## Metabolites in cultures of the coastal marine Synechococcus strain BL107

BL107 is a marine Synechococcus strain isolated near the coast and adapted to richer, copiotrophic waters. Cultures were grown in continuous blue light in artificial seawater medium without additions, and cell pellets were analysed by untargeted liquid chromatography-mass spectrometry. The cultures were non-axenic, so associated heterotrophic bacteria add to the measured metabolites.

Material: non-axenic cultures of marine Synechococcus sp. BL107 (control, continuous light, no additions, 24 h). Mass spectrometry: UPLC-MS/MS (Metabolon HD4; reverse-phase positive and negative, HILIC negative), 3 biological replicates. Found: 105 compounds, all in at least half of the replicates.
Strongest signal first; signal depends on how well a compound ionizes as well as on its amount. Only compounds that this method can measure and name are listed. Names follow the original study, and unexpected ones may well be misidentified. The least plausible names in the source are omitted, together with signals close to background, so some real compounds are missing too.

Palmitoleic acid
Glutamic acid
Pheophytin a
Myristic acid
Aspartic acid
Stearic acid
Carotene diol
Proline
Arginine
Glucose
Succinic acid
Lysine
Phenylalanine
Alanine
Fructose
Isoleucine
Glycerophosphoglycerol
Citric acid
Sucrose
Galactosylglycerol (tentative)
Malic acid
Valine
Phosphate
Glutathione
Methionine
Leucine
Glutathione disulfide
Adenosine
Threonine
AMP
Histidine
Glyceric acid
Citrulline
Tryptophan
Serine
Pyroglutamic acid
Diaminopimelic acid
CMP
gamma-Glu-Cys
N-Acetylglucosamine or N-Acetylgalactosamine
2-Isopropylmalic acid
Glycerol 3-phosphate
Glycerol
Xanthine
Sedoheptulose 7-phosphate
Tyrosine
Glycine
N-Acetylglutamic acid
Agmatine
Fumaric acid
Inosine
Uridine
PG 16:0_16:1 (tentative)
Thymidine
Nicotinic acid
Digalactosylglycerol (tentative)
Ornithine
MG 16:0
Deoxyuridine
Methionine sulfoxide
Adenine
Protoporphyrin IX
dUMP
Guanine
Aconitic acid
5'-Methylthioadenosine
dTMP
Guanosine
Dihydroxyacetone phosphate
GMP
2-Oxoglutaric acid
S-Adenosylmethionine
Hypoxanthine
dGMP
Homoserine or Homoserine lactone
Cys-Gly
5-Aminolevulinic acid
dAMP
LPG 16:0 (tentative)
Cysteine
Argininosuccinic acid
UDP
UMP
6-Phosphogluconic acid
dCMP
Nicotinic acid mononucleotide
IMP
Thiamine monophosphate
S-Adenosylhomocysteine
Carbamoylaspartic acid
NAD+
N2-Acetylornithine
FAD
Nicotinamide
Thymine
Acetyl-CoA
Riboflavin
FMN
Pseudouridine
Pyridoxal 5'-phosphate
Phosphoenolpyruvic acid
Thiamine
Adenylosuccinic acid
ADP-ribose
Xanthosine 5'-monophosphate

Palmitoleic acid and glutamate top the list, followed by pheophytin a, the magnesium-free derivative of chlorophyll a, and myristic acid. Glutathione, its disulfide and its precursor gamma-glutamylcysteine are all detected.